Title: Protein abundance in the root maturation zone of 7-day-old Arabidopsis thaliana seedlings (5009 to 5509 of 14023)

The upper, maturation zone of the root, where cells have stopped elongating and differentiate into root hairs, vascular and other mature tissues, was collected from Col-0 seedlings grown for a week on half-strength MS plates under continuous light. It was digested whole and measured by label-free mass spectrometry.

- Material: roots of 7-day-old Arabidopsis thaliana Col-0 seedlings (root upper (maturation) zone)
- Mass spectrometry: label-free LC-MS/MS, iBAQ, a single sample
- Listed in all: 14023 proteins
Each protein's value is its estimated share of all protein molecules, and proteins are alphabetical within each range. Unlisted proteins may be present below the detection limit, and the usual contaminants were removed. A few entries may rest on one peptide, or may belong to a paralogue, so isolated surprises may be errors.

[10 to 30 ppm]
- A70 (Pathogen-associated molecular patterns-induced protein A70)
- ABCD1 (ABC transporter D family member 1)
- ABCF5 (ABC transporter F family member 5)
- ACD11 (Accelerated cell death 11)
- ACER (Alkaline ceramidase)
- ACO4 (1-aminocyclopropane-1-carboxylate oxidase 4)
- ACR3 (ACT domain-containing protein ACR3)
- AGAL2 (Alpha-galactosidase 2)
- AGM1 (Arabinogalactan O-methyltransferase 1)
- AHL14 (AT-hook motif nuclear-localized protein 14)
- AHL4 (AT-hook motif nuclear-localized protein 4)
- AIP1-1 (Actin-interacting protein 1-1)
- ALG9 (Alpha-1,2-mannosyltransferase ALG9)
- AMC6 (Metacaspase-6)
- AMY3 (Alpha-amylase 3, chloroplastic)
- AN (C-terminal binding protein AN)
- AOR (NADPH-dependent alkenal/one oxidoreductase, chloroplastic)
- AP3M (AP-3 complex subunit mu)
- APK2 (Adenylyl-sulfate kinase 2, chloroplastic)
- APR1 (5'-adenylylsulfate reductase 1, chloroplastic)
- ARF8 (Auxin response factor 8)
- ARID3 (AT-rich interactive domain-containing protein 3)
- ARS1 (Protein ABA AND ROS SENSITIVE 1)
- ASK1 (Shaggy-related protein kinase alpha)
- At1g02370 (Pentatricopeptide repeat-containing protein At1g02370, mitochondrial)
- At1g03760 (Prefoldin chaperone subunit family protein)
- At1g04780 ((thale cress) hypothetical protein)
- At1g05070 (At1g05070/T7A14_6)
- At1g05205 (Hexokinase-1 protein)
- At1g05430 (Uncharacterized protein At1g05430)
- At1g05660 (Polygalacturonase)
- At1g07080 (At1g07080/F10K1_15)
- At1g07470 (Uncharacterized protein)
- At1g08940 (Phosphoglycerate mutase-like protein AT74H)
- At1g09160 (Probable protein phosphatase 2C 5)
- At1g09794 (Cx9C motif-containing protein 4)
- At1g10380 (non-specific serine/threonine protein kinase)
- At1g10990 (At1g10990)
- At1g11240 (Ribosomal RNA-processing protein 17)
- At1g12830 (F13K23.8 protein)
- At1g15480 (Pentatricopeptide repeat-containing protein At1g15480, mitochondrial)
- At1g16680 (Chaperone DnaJ-domain superfamily protein)
- At1g18660 ((thale cress) hypothetical protein)
- At1g19430 (Probable methyltransferase PMT28)
- At1g19860 (Zinc finger CCCH domain-containing protein 6)
- At1g21390 ((thale cress) hypothetical protein)
- At1g23280 (Protein MAK16 homolog)
- At1g23960 (UPF0725 protein At1g23960)
- At1g24240 (At1g24240/F3I6_17)
- At1g26520 (CobW C-terminal domain-containing protein)
- At1g27430 (GYF domain-containing protein)
- At1g27900 (Probable pre-mRNA-splicing factor ATP-dependent RNA helicase DEAH4)
- At1g28660 (GDSL esterase/lipase At1g28660)
- At1g30240 (Uncharacterized protein At1g30240)
- At1g32360 (Zinc finger CCCH domain-containing protein 12)
- At1g33810 (Uncharacterized protein)
- At1g34570 (Essential protein Yae1, N-terminal)
- At1g45150 (Alpha-1,6-mannosyl-glycoprotein 2-beta-N-acetylglucosaminyltransferase)
- At1g47380 (Probable protein phosphatase 2C 12)
- At1g50570 (At1g50570)
- At1g52370 (Large ribosomal subunit protein uL22c)
- At1g53710 (Calcineurin-like metallo-phosphoesterase superfamily protein)
- At1g54530 (EF-hand domain-containing protein)
- At1g54540 (Late embryogenesis abundant protein LEA-2 subgroup domain-containing protein)
- At1g56000 (FAD/NAD(P)-binding oxidoreductase family protein)
- At1g61900 (Uncharacterized GPI-anchored protein At1g61900)
- At1g62600 (Flavin-containing monooxygenase FMO GS-OX-like 4)
- At1g64950 (Cytochrome P450)
- At1g65985 (Uncharacterized protein At1g65985)
- At1g67250 ((thale cress) hypothetical protein)
- AT1G67580
- At1g70180 (Sterile alpha motif (SAM) domain-containing protein)
- At1g71790 (F-actin-capping protein subunit beta)
- At1g73460 (Uncharacterized protein At1g73460)
- At1g76460 (AT1G76460 protein)
- At1g77530 (O-methyltransferase family protein)
- AT1G79070
- At2g02160 (Zinc finger CCCH domain-containing protein 17)
- At2g02730 ((thale cress) hypothetical protein)
- At2g03270 (DNA helicase)
- At2g12462 (Sterile alpha motif (SAM) domain protein)
- At2g15320 (Leucine-rich repeat (LRR) family protein)
- At2g18330 (AAA-type ATPase family protein)
- At2g19790 (AP-4 complex subunit sigma)
- At2g20050/At2g20040 (Protein phosphatase 2C and cyclic nucleotide-binding/kinase domain-containing protein)
- At2g20550 (AT2G20550 protein)
- At2g25520 (Probable sugar phosphate/phosphate translocator At2g25520)
- At2g26370 (At2g26370)
- At2g27500 (Glucan endo-1,3-beta-glucosidase 14)
- At2g28990 (Probable leucine-rich repeat receptor-like protein kinase At2g28990)
- At2g31725 ((thale cress) hypothetical protein)
- At2g32850 (non-specific serine/threonine protein kinase)
- At2g33255 (Haloacid dehalogenase-like hydrolase domain-containing protein At2g33255)
- At2g34570 (Uncharacterized protein At2g34570)
- At2g36835 ((thale cress) hypothetical protein)
- At2g36885 (Expressed protein)
- At2g37050 (Putative receptor-like protein kinase)
- At2g38000 (Chaperone protein dnaJ-like protein)
- At2g38580 (Mitochondrial ATP synthase D chain-related protein)
- At2g39750 (Probable methyltransferase PMT11)
- At2g40110 (Protein yippee-like)
- At2g40230 ((thale cress) hypothetical protein)
- At2g40800 ((thale cress) hypothetical protein)
- At2g40815 (Calcium-dependent lipid-binding (CaLB domain) family protein)
- At2g42230 (TBCC domain-containing protein 1)
- At2g44200 (At2g44200/F6E13.34)
- At2g44260 (DUF946 family protein (DUF946))
- At2g44360 (Ecotropic viral integration site protein)
- At2g44710 (RNA-binding (RRM/RBD/RNP motifs) family protein)
- At2g45180 (At2g45180)
- At2g46230 (At2g46230/T3F17.12)
- At2g46630 (Putative extensin)
- At2g47250 (Probable pre-mRNA-splicing factor ATP-dependent RNA helicase DEAH3)
- At2g47850 (Zinc finger CCCH domain-containing protein 32)
- At3g01160 (Pre-rRNA-processing ESF1-like protein)
- At3g01380 (GPI ethanolamine phosphate transferase 1)
- At3g02320 (tRNA (guanine(26)-N(2))-dimethyltransferase 2)
- At3g02420 (AT3g02420/F16B3_5)
- At3g03060 (AAA+ ATPase domain-containing protein)
- At3g03150 ((thale cress) hypothetical protein)
- At3g03590 (DM2 domain-containing protein)
- At3g04930 (Probable transcription factor At3g04930)
- At3g05100 (Methyltransferase type 12 domain-containing protein)
- At3g05520 (F-actin-capping protein subunit alpha)
- At3g07790 ((thale cress) hypothetical protein)
- At3g08910 (J domain-containing protein)
- At3g08980 (Mitochondrial inner membrane protease subunit 2)
- At3g09350 (Fes1A)
- AT3G10630 (Glycosyltransferase)
- At3g10780 (Transmembrane emp24 domain-containing protein p24delta6)
- At3g12860 (Nucleolar protein 56)
- AT3G13670
- At3g13800 (At3g13800)
- At3g13990 (GBF-interacting protein 1 N-terminal domain-containing protein)
- At3g15180 (ARM repeat superfamily protein)
- At3g15240 (Uncharacterized protein At3g15240)
- At3g16200 (DNA-directed RNA polymerase subunit beta)
- At3g16560 (Probable protein phosphatase 2C 40)
- At3g17300 ((thale cress) hypothetical protein)
- At3g18640 (Zinc finger CCCH domain-containing protein 38)
- At3g19120 (AT3g19120/MVI11_3)
- At3g19300 (Protein kinase domain-containing protein)
- At3g22220 (HAT transposon superfamily)
- At3g23180 (HR-like lesion-inducing protein)
- At3g23450 (Uncharacterized protein At3g23450)
- At3g24180 (Non-lysosomal glucosylceramidase)
- At3g25680 (SLH domain protein)
- At3g27325 (GPI inositol-deacylase)
- At3g27390 (Uncharacterized membrane protein At3g27390)
- At3g27610 (At3g27610)
- At3g27950 (GDSL esterase/lipase At3g27950)
- AT3G44850
- At3g47120 (Zinc finger CCCH domain-containing protein 42)
- AT3G49800
- At3g50400 (GDSL esterase/lipase At3g50400)
- At3g51100 (Altered inheritance of mitochondria protein)
- At3g51250 (Senescence/dehydration-associated protein At3g51250)
- At3g51580 ((thale cress) hypothetical protein)
- At3g52170 (DNA binding protein)
- At3g52220 ((thale cress) hypothetical protein)
- At3g52570 (AT3g52570/F22O6_50)
- At3g58180 (Deoxyhypusine hydroxylase)
- At3g60510 (3-hydroxyisobutyryl-CoA hydrolase-like protein 1, mitochondrial)
- At3g61270 (Glycosyl transferase CAP10 domain-containing protein)
- At3g62110 (AT3g62110)
- AT4G02720
- At4g03150 (Uncharacterized protein)
- At4g08960 (Serine/threonine-protein phosphatase 2A activator)
- At4g09770 (TRAF-like family protein)
- At4g10440 (Probable methyltransferase PMT17)
- AT4G10860
- At4g12770 (Auxilin-related protein 2)
- At4g14360 (Probable methyltransferase PMT3)
- At4g14780 (non-specific serine/threonine protein kinase)
- At4g15010 (AT4G15010 protein)
- AT4G16330
- At4g16800 (Probable enoyl-CoA hydratase 2, mitochondrial)
- At4g19610 (Nucleotide/nucleic acid binding protein)
- At4g20330 (Transcription initiation factor IIE subunit beta)
- At4g22110 (Alcohol dehydrogenase-like 5)
- At4g22285 (Ubiquitin C-terminal hydrolases superfamily protein)
- At4g24100 (Protein kinase domain-containing protein)
- At4g24730 (Manganese-dependent ADP-ribose/CDP-alcohol diphosphatase)
- At4g24880 (Snurportin-1)
- At4g25870 (At4g25870)
- At4g27720 (Molybdate-anion transporter)
- At4g31360 (Uncharacterized protein AT4g31360)
- At4g31570 (Nucleoporin)
- At4g35560 (Uncharacterized protein At4g35560)
- At4g36960 (RRM domain-containing protein)
- AT5G01430
- At5g01610 (Uncharacterized protein At5g01610)
- At5g02890 (HXXXD-type acyl-transferase family protein)
- At5g04060 (Probable methyltransferase PMT7)
- At5g10050 (3-oxoacyl-[acyl-carrier-protein] reductase)
- At5g10060 (Uncharacterized protein At5g10060)
- At5g11420 (BIIDXI-like protein At5g11420)
- At5g11580 (Regulator of chromosome condensation (RCC1) family protein)
- At5g11730 (At5g11730)
- At5g12120 ((thale cress) hypothetical protein)
- At5g12240 (Uncharacterized protein)
- At5g13560 (At5g13560)
- At5g14260 (Uncharacterized protein At5g14260)
- At5g14430 (Probable methyltransferase PMT9)
- At5g14450 (GDSL esterase/lipase At5g14450)
- At5g15680 ((thale cress) hypothetical protein)
- At5g16120 (Serine aminopeptidase S33 domain-containing protein)
- At5g16150 (Plastidic glucose transporter 4)
- At5g19100 (Eukaryotic aspartyl protease family protein)
- At5g19680 (Protein phosphatase 1 regulatory inhibitor subunit PPP1R7 homolog)
- At5g20970 (HSP20-like chaperones superfamily protein)
- AT5G23200
- At5g23510 (Uncharacterized protein)
- At5g25840 ((thale cress) hypothetical protein)
- At5g27820 ((thale cress) hypothetical protein)
- At5g35740 (X8 domain-containing protein)
- AT5G38600
- At5g39900 (Translation factor GUF1 homolog, mitochondrial)
- AT5G42150
- AT5G43460
- AT5G45480
- At5g45670 (GDSL esterase/lipase At5g45670)
- AT5G46190
- AT5G46720
- At5g48380 (Probably inactive leucine-rich repeat receptor-like protein kinase At5g48380)
- At5g48970 (Mitochondrial thiamine diphosphate carrier 2)
- At5g49530 (SIN-like family protein)
- At5g51220 (Uncharacterized protein At5g51220)
- At5g51840 (RAB6-interacting golgin)
- AT5G54940
- At5g55860 (WEB family protein At5g55860)
- At5g56590 (Glucan endo-1,3-beta-glucosidase 13)
- At5g57370 (U4/U6.U5 small nuclear ribonucleoprotein 27kDa protein domain-containing protein)
- At5g58730 (Inositol 3-kinase)
- At5g59140 (Elongin-C)
- At5g59540 (1-aminocyclopropane-1-carboxylate oxidase homolog 12)
- At5g60030 (Uncharacterized protein)
- At5g60590 (Threonylcarbamoyl-AMP synthase)
- At5g63010 (Diphthine methyltransferase)
- At5g64680 (Mediator-associated protein 2)
- At5g64730 (WD repeat domain-containing protein 83)
- At5g65860 (Protein arginine N-methyltransferase 2)
- At5g65960 (Uncharacterized protein)
- At5g67050 (Alpha/beta-Hydrolases superfamily protein)
- ATE1
- ATG1C (Serine/threonine-protein kinase ATG1c)
- ATG4B (Cysteine protease ATG4b)
- ATILP1
- ATMAP4K
- AUG4 (AUGMIN subunit 4)
- B'DELTA (Serine/threonine protein phosphatase 2A 55 kDa regulatory subunit B' delta isoform)
- BAG3 (BAG family molecular chaperone regulator 3)
- BLI (Protein BLISTER)
- BSK8 (Serine/threonine-protein kinase BSK8)
- CBP60C (Calmodulin-binding protein 60 C)
- CBSDUF2 (DUF21 domain-containing protein At4g14230)
- CDC48D (Cell division control protein 48 homolog D)
- CDKC-2 (Cyclin-dependent kinase C-2)
- CID7 (Polyadenylate-binding protein-interacting protein 7)
- CLPT2 (ATP-dependent Clp protease ATP-binding subunit CLPT2, chloroplastic)
- CLPX1 (CLP protease regulatory subunit CLPX1, mitochondrial)
- CML43 (Probable calcium-binding protein CML43)
- COG2 (Conserved oligomeric Golgi complex subunit 2)
- CP2 (2-oxoglutarate and iron-dependent oxygenase domain-containing protein CP2)
- CPK10 (Calcium-dependent protein kinase 10)
- CPL1 (RNA polymerase II C-terminal domain phosphatase-like 1)
- CRK5 (CDPK-related kinase 5)
- CRWN2 (Protein CROWDED NUCLEI 2)
- CTU2 (Cytoplasmic tRNA 2-thiolation protein 2)
- CWINV3 (Beta-fructofuranosidase, insoluble isoenzyme CWINV3)
- CXE4 (Probable carboxylesterase 4, mitochondrial)
- CXIP4 (CAX-interacting protein 4)
- CYCT1-5 (Cyclin-T1-5)
- CYP21-3 (Peptidyl-prolyl cis-trans isomerase CYP21-3, mitochondrial)
- CYP71B23 (Cytochrome P450 71B23)
- CYP72A11 (Cytochrome P450 72A11)
- CYP72A14 (Cytochrome P450 72A14)
- CYP79B3 (Tryptophan N-monooxygenase 2)
- DAAT (D-amino-acid transaminase, chloroplastic)
- DEGP1 (Protease Do-like 1, chloroplastic)
- DEGP2 (Protease Do-like 2, chloroplastic)
- DEK1 (DEK domain-containing chromatin-associated protein 1)
- DER1 (Derlin-1)
- DGK5 (Diacylglycerol kinase 5)
- DGS1 (Protein DGS1, mitochondrial)
- DHAR3 (Glutathione S-transferase DHAR3, chloroplastic)
- DPE1 (4-alpha-glucanotransferase DPE1, chloroplastic/amyloplastic)
- DRB1 (Double-stranded RNA-binding protein 1)
- EAF1B (Chromatin modification-related protein EAF1 B)
- EDD1 (Glycine--tRNA ligase, chloroplastic/mitochondrial 2)
- ELF9
- emb1303
- EMB260
- EML1 (Protein EMSY-LIKE 1)
- EML3 (Protein EMSY-LIKE 3)
- ENGASE1 (Cytosolic endo-beta-N-acetylglucosaminidase 1)
- ENODL18 (Early nodulin-like protein 18)
- EPSIN3 (Clathrin interactor EPSIN 3)
- EXO70A1 (Exocyst complex component EXO70A1)
- FAP3 (Fatty-acid-binding protein 3, chloroplastic)
- FHA2 (FHA domain-containing protein FHA2)
- FIE (Polycomb group protein FERTILIZATION-INDEPENDENT ENDOSPERM)
- FIGL1 (ATPase family AAA domain-containing protein FIGL1)
- FIP2 (FH protein interacting protein FIP2)
- GASA3 (Gibberellin-regulated protein 3)
- GASA5 (Gibberellin-regulated protein 5)
- GAUT11 (Hexosyltransferase GAUT11)
- GAUT4 (Probable galacturonosyltransferase 4)
- GCP4 (Gamma-tubulin complex component 4)
- GGCT2;2 (Gamma-glutamylcyclotransferase 2-2)
- GGR (Heterodimeric geranylgeranyl pyrophosphate synthase small subunit, chloroplastic)
- GH3.15 (Indole-3-acetic acid-amido synthetase GH3.15)
- GLO2 (Glycolate oxidase 2)
- GSNAP (Gamma-soluble NSF attachment protein)
- GSTU28 (Glutathione S-transferase U28)
- HMA1 (Probable cadmium/zinc-transporting ATPase HMA1, chloroplastic)
- HMA4 (Putative cadmium/zinc-transporting ATPase HMA4)
- HMG1 (3-hydroxy-3-methylglutaryl-coenzyme A reductase 1)
- HPGT2 (Hydroxyproline O-galactosyltransferase HPGT2)
- HSL1 (Receptor-like protein kinase HSL1)
- HSP70-8 (Heat shock 70 kDa protein 8)
- HVA22I (HVA22-like protein i)
- IDN2 (Protein INVOLVED IN DE NOVO 2)
- ILL3 (IAA-amino acid hydrolase ILR1-like 3)
- INH3 (Protein phosphatase 1 regulatory subunit INH3)
- JAL44 (Jacalin-related lectin 44)
- JMJ14 (Lysine-specific demethylase JMJ14)
- JMJ22 (Arginine-specific demethylase JMJ22)
- KEG (E3 ubiquitin-protein ligase KEG)
- KIN13A (Kinesin-like protein KIN-13A)
- KIN7K (Kinesin-like protein KIN-7K, chloroplastic)
- KINB1 (SNF1-related protein kinase regulatory subunit beta-1)
- KINUA (Kinesin-like protein KIN-UA)
- LCR57 (Putative defensin-like protein 179)
- LCV2 (Protein LIKE COV 2)
- LHT1 (Lysine histidine transporter 1)
- LST8-1 (Target of rapamycin complex subunit LST8-1)
- LTPG12 (Non-specific lipid transfer protein GPI-anchored 12)
- LTPG7 (Non-specific lipid transfer protein GPI-anchored 7)
- MBD6 (Methyl-CpG-binding domain-containing protein 6)
- MED18 (Mediator of RNA polymerase II transcription subunit 18)
- MED9 (Mediator of RNA polymerase II transcription subunit 9)
- MES14 (Putative methylesterase 14, chloroplastic)
- MGP4 (UDP-D-xylose:L-fucose alpha-1,3-D-xylosyltransferase MGP4)
- MKK5 (Mitogen-activated protein kinase kinase 5)
- MKP1 (Protein-tyrosine-phosphatase MKP1)
- ML5 (Protein MEI2-like 5)
- MLO2 (MLO-like protein 2)
- MOB1A (MOB kinase activator-like 1A)
- MOS4 (Pre-mRNA-splicing factor SPF27 homolog)
- MOT2 (Molybdate transporter 2)
- MSL10 (Mechanosensitive ion channel protein 10)
- MTR4 (DExH-box ATP-dependent RNA helicase DExH9)
- MUR3 (Xyloglucan galactosyltransferase MUR3)
- NAC052 (NAC domain containing protein 52)
- NADK3 (NADH kinase)
- NCER1 (Neutral ceramidase 1)
- NHL2 (NDR1/HIN1-like protein 2)
- NLP1 (Protein NLP1)
- NOP2B (26S rRNA (cytosine-C(5))-methyltransferase NOP2B)
- NOP2C (rRNA (cytosine-C(5))-methyltransferase NOP2C)
- NPF2.5 (Protein NRT1/ PTR FAMILY 2.5)
- NRPB7 (DNA-directed RNA polymerase II subunit 7)
- NRPB9B (DNA-directed RNA polymerases II, IV and V subunit 9B)
- NUP160 (Nuclear pore complex protein NUP160)
- NUP205 (Nuclear pore complex protein NUP205)
- NUP54 (Nuclear pore complex protein NUP54)
- OSCA1.2 (Hyperosmolality-gated Ca2+ permeable channel 1.2)
- OVA3 (Glutamate--tRNA ligase, chloroplastic/mitochondrial)
- P4H3 (Probable prolyl 4-hydroxylase 3)
- PAD2 (Proteasome subunit alpha type-7-B)
- PAGR (Protein PECTIC ARABINOGALACTAN SYNTHESIS-RELATED)
- PAI2 (N-(5'-phosphoribosyl)anthranilate isomerase 2, chloroplastic)
- PAM16L2 (Mitochondrial import inner membrane translocase subunit PAM16 like 2)
- PANK1 (Pantothenate kinase 1)
- PATROL1 (Protein unc-13 homolog)
- PCO3 (Plant cysteine oxidase 3)
- PDCB3 (PLASMODESMATA CALLOSE-BINDING PROTEIN 3)
- PDS (15-cis-phytoene desaturase, chloroplastic/chromoplastic)
- PDX11 (Pyridoxal 5'-phosphate synthase subunit PDX1.1)
- PEP7 (Elicitor peptide 7)
- PER63 (Peroxidase 63)
- PFD3 (Prefoldin subunit 3)
- PFK4 (ATP-dependent 6-phosphofructokinase 4, chloroplastic)
- PIRL3 (Plant intracellular Ras-group-related LRR protein 3)
- PLDBETA1 (Phospholipase D beta 1)
- PLP2 (Patatin-like protein 2)
- PMAT2 (Phenolic glucoside malonyltransferase 2)
- PME44 (Probable pectinesterase/pectinesterase inhibitor 44)
- POB1 (BTB/POZ domain-containing protein POB1)
- PP2A3 (Serine/threonine-protein phosphatase PP2A-3 catalytic subunit)
- PRA1D (PRA1 family protein D)
- PRA1F3 (PRA1 family protein F3)
- PROT2 (Proline transporter 2)
- PRP38 (Pre-mRNA-splicing factor 38)
- PRS1 (Ribose-phosphate pyrophosphokinase 1, chloroplastic)
- PTI13 (PTI1-like tyrosine-protein kinase 3)
- PURU1 (Formyltetrahydrofolate deformylase 1, mitochondrial)
- PVA43 (Vesicle-associated protein 4-3)
- PYM (Partner of Y14 and mago)
- PYRB (Aspartate carbamoyltransferase, chloroplastic)
- RABA4B (Ras-related protein RABA4b)
- RABE1D (Ras-related protein RABE1d)
- RBOHD (Respiratory burst oxidase homolog protein D)
- RDL6 (Probable cysteine protease RDL6)
- RECA (DNA repair protein recA homolog 1, chloroplastic)
- RER1 (Protein RETICULATA-RELATED 1, chloroplastic)
- RGLG1 (E3 ubiquitin-protein ligase RGLG1)
- RH26 (DEAD-box ATP-dependent RNA helicase 26)
- RH57 (DEAD-box ATP-dependent RNA helicase 57)
- RHON1 (Rho-N domain-containing protein 1, chloroplastic)
- RLF (Cytochrome b5 domain-containing protein RLF)
- RNL (tRNA ligase 1)
- ROD1 (Phosphatidylcholine:diacylglycerol cholinephosphotransferase 1)
- RPL4 (Large ribosomal subunit protein uL4c)
- RPN3B (26S proteasome non-ATPase regulatory subunit 3 homolog B)
- RPS13 (Small ribosomal subunit protein uS13c)
- RPS16-1 (Small ribosomal subunit protein bS16cy)
- rps5 (Small ribosomal subunit protein uS5c)
- RRC1 (Protein RRC1)
- RTNLB8 (Reticulon-like protein B8)
- SBE2.1 (1,4-alpha-glucan-branching enzyme 2-1, chloroplastic/amyloplastic)
- SBT2.2 (Subtilisin-like protease SBT2.2)
- SCPL40 (Serine carboxypeptidase-like 40)
- SFP1 (Sugar transporter ERD6-like 17)
- SG1 (protein SLOW GREEN 1, chloroplastic)
- SHL (Chromatin remodeling protein SHL)
- SIA1 (Sialyltransferase-like protein 1)
- SMC4 (Structural maintenance of chromosomes protein 4)
- SP1L5 (Protein SPIRAL1-like 5)
- SPHK1 (Sphingosine kinase 1)
- SPP (Stromal processing peptidase, chloroplastic)
- SPPA (Serine protease SPPA, chloroplastic)
- SPX1 (SPX domain-containing protein 1)
- SQS1 (Squalene synthase 1)
- SRFR1 (Suppressor of RPS4-RLD 1)
- SRT2 (NAD-dependent protein deacylase SRT2)
- SRX (Sulfiredoxin, chloroplastic/mitochondrial)
- STA1 (Protein STABILIZED1)
- STIC2 (Nucleoid-associated protein At2g24020, chloroplastic)
- STL2 (Probable glycosyltransferase STELLO2)
- STY8 (Serine/threonine-protein kinase STY8)
- SUC4 (Sucrose transport protein SUC4)
- SWAP1 (SUPPRESSOR-OF-WHITE-APRICOT/SURP RNA-binding domain containing protein 1)
- SWEETIE (Protein SWEETIE)
- SWO1 (Protein SWOLLEN 1)
- SYD (Chromatin structure-remodeling complex protein SYD)
- SYN4 (Sister chromatid cohesion 1 protein 4)
- SYNO (Asparagine--tRNA ligase, chloroplastic/mitochondrial)
- SYP52 (Syntaxin-52)
- SYP61 (Syntaxin-61)
- TAF15 (Transcription initiation factor TFIID subunit 15)
- TBL16 (Protein trichome birefringence-like 16)
- TET7 (Tetraspanin-7)
- TFIIB2 (Transcription initiation factor IIB-2)
- TH1 (Thiamine biosynthetic bifunctional enzyme TH1, chloroplastic)
- THIM (Hydroxyethylthiazole kinase)
- THO5B (THO complex subunit 5B)
- TIC55 (Protein TIC 55, chloroplastic)
- TIM14-1 (Mitochondrial import inner membrane translocase subunit TIM14-1)
- TIM22-4 (Mitochondrial import inner membrane translocase subunit TIM22-4)
- TNO1 (Trans-Golgi network-localized SYP41-interacting protein 1)
- TOL4 (TOM1-like protein 4)
- TOL5 (TOM1-like protein 5)
- TON1A (Protein TONNEAU 1a)
- TON1B (Protein TONNEAU 1b)
- TPPG (Probable trehalose-phosphate phosphatase G)
- TPS11 (Probable alpha,alpha-trehalose-phosphate synthase [UDP-forming] 11)
- TPS6 (Alpha,alpha-trehalose-phosphate synthase [UDP-forming] 6)
- TRN2 (Protein TORNADO 2)
- TRZ3 (tRNase Z TRZ3, mitochondrial)
- U2B'' (U2 small nuclear ribonucleoprotein B'')
- UBA2B (UBP1-associated protein 2B)
- UBC20 (Ubiquitin-conjugating enzyme E2 20)
- UBC23 (Probable ubiquitin-conjugating enzyme E2 23)
- UBP8 (Ubiquitin carboxyl-terminal hydrolase 8)
- UDP-GALT1 (UDP-galactose transporter 1)
- UGT71C2 (UDP-glycosyltransferase 71C2)
- UGT72D1 (UDP-glycosyltransferase 72D1)
- UGT79B9 (UDP-glycosyltransferase 79B9)
- UGT84A1 (UDP-glycosyltransferase 84A1)
- UGT85A1 (UDP-glycosyltransferase 85A1)
- UGT86A2 (UDP-glycosyltransferase 86A2)
- UGT89A2 (UDP-glycosyltransferase 89A2)
- UMK2 (Probable UMP-CMP kinase 2)
- UNE11
- UPF2 (Regulator of nonsense transcripts UPF2)
- URT1 (UTP:RNA uridylyltransferase 1)
- USPL1 (BURP domain protein USPL1)
- UTR6 (CMP-sialic acid transporter 3)
- VAD1 (Protein VASCULAR ASSOCIATED DEATH 1, chloroplastic)
- VCR (Varicose-related protein)
- VIPP1 (Membrane-associated protein VIPP1, chloroplastic)
- VTI11 (Vesicle transport v-SNARE 11)
- WIT1 (WPP domain-interacting tail-anchored protein 1)
- WSD7 (Wax ester synthase/diacylglycerol acyltransferase 7)
- XI-E (Myosin-11)
- XTH32 (Probable xyloglucan endotransglucosylase/hydrolase protein 32)
- XXT1 (Xyloglucan 6-xylosyltransferase 1)
- YBEY (Endoribonuclease YBEY, chloroplastic)
- ZDS1 (Zeta-carotene desaturase, chloroplastic/chromoplastic)